**SHexCer 36:1;O2**

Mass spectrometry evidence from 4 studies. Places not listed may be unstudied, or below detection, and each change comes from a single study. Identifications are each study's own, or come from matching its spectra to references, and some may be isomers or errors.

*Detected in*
corpus callosum (Homo sapiens) — 1 study
medial prefrontal cortex (Mus musculus) — 1 study
skin (Mus musculus) — 1 study
cerebral cortex (Mus musculus) — 1 study